Title: Phaeodactylum tricornutum polar metabolites after 24 h at raised salinity (HILIC LC-MS)

The diatom Phaeodactylum tricornutum was grown in artificial seawater, and salinity was raised from 35 to 60 PSU in late exponential phase. Controls received an equal volume of normal-salinity medium. After 24 h, cells were filtered and extracted, and polar metabolites were measured by hydrophilic-interaction liquid chromatography–mass spectrometry. Marine microalgae respond to high salinity by accumulating small organic osmolytes.

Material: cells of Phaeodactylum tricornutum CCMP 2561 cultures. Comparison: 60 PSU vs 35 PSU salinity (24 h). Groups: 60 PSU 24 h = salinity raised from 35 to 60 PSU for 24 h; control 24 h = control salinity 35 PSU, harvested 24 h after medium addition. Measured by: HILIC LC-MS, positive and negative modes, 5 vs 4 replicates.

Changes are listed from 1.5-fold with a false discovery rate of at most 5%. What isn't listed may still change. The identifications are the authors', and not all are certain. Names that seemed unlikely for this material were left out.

Of 9 compounds compared, 7 were higher and none lower in “60 PSU 24 h” than in “control 24 h”.

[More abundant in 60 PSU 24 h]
• Ectoine — 6.4-fold
• Tyrosine — 4.9-fold
• N-gamma-Acetyldiaminobutyric acid — 3.9-fold
• Phenylalanine — 3-fold
• Proline — 2.8-fold
• CAR 4:0 — 2.3-fold
• Pipecolic acid — 1.7-fold

Ectoine rises, and so does its biosynthetic intermediate N-gamma-acetyldiaminobutyrate. Ectoine is a compatible solute best known from bacteria, and it has also been reported in diatom cultures. Proline, the aromatic amino acids tyrosine and phenylalanine, pipecolic acid and butyrylcarnitine also increase.